Glycolithocholic acid

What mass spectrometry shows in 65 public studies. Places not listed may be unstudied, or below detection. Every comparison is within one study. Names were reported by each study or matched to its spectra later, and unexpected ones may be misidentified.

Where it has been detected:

- blood plasma (Homo sapiens) [21 studies]
- feces (Homo sapiens) [18 studies]
- blood serum (Homo sapiens) [15 studies]
- blood serum (Sus scrofa) [3 studies]
- feces (Mus musculus) [2 studies]
- jejunum (Bos grunniens) [1 study]
- jejunum (Bos grunniens with Escherichia coli) [1 study]
- jejunum (Bos grunniens with Escherichia coli with Pediococcus pentosaceus) [1 study]
- jejunal contents (Bos taurus) [1 study]
- cecal contents (Mus musculus) [1 study]
- feces (Rattus norvegicus) [1 study]
- liver (Rattus norvegicus) [1 study]
- ileal contents (Rattus norvegicus) [1 study]
- colon contents (Sus scrofa) [1 study]
- feces (Sus scrofa) [1 study]

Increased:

- feces of mice; NAFLD-inducing high-fat diet vs normal diet: 3.3-fold (n=6)

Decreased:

- blood plasma of male obese cynomolgus monkeys fed a NASH-inducing diet; DT-109 vs vehicle, both on NASH diet: 7.1-fold (n=5)